## Hyp-Ala

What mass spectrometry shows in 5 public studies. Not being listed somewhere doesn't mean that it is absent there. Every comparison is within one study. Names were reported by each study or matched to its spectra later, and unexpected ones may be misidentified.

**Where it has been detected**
  jejunal contents (Bos grunniens): 1 study
  feces (Homo sapiens): 1 study
  feces (Mus musculus): 1 study
  cecal content (Mus musculus): 1 study
  gut contents (Mus musculus): 1 study